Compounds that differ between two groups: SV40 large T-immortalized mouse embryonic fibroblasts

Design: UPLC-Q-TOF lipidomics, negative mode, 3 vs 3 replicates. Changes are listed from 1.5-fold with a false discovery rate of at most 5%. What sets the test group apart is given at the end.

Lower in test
name	factor	consistent_replicates
FA 20:2	2.6-fold	3/3
FA 22:5	2.1-fold	3/3
FA 22:6	2.1-fold	3/3
FA 22:1	2-fold	3/3
FA 20:5	1.9-fold	3/3
FA 22:4	1.9-fold	3/3
Cer 18:1;O2/22:1	1.9-fold	3/3
FA 22:3	1.9-fold	3/3
FA 20:4	1.9-fold	3/3
Arachidic acid	1.8-fold	3/3
FA 18:2	1.7-fold	3/3
FA 20:1	1.7-fold	3/3
FA 22:2	1.7-fold	3/3
FA 16:1	1.7-fold	3/3
FA 20:3	1.7-fold	3/3
LPE P-16:0	1.7-fold	3/3
PS 18:0_18:2	1.7-fold	3/3
Behenic acid	1.7-fold	3/3
FA 18:1	1.6-fold	3/3
Myristic acid	1.6-fold	3/3
PI 18:0_20:3	1.6-fold	3/3
Cer 18:1;O2/14:0	1.6-fold	3/3
Cer 18:1;O2/24:1	1.5-fold	3/3
FA 24:1	1.5-fold	3/3
LPE 16:0	1.5-fold	3/3

What differed: A769662 (8 h) vs DMSO. SV40 large T-immortalized mouse embryonic fibroblasts were treated for 8 h with 200 µM A769662 or with DMSO vehicle, and their lipids were analysed by reversed-phase LC-MS in negative ion mode. A769662 activates AMP-activated protein kinase (AMPK) directly. AMPK phosphorylates and inhibits acetyl-CoA carboxylase, the enzyme that supplies malonyl-CoA for fatty acid synthesis and elongation.

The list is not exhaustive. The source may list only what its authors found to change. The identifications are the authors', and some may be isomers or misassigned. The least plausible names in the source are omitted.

Every change is a decrease, and free fatty acids make up most of the list, including long-chain polyunsaturated species such as 20:4, 22:5 and 22:6 as well as saturated arachidic, behenic and myristic acid. A few ceramides and lysophosphatidylethanolamines also fall. The concentration of A769662 used is high, so AMPK-independent effects are possible.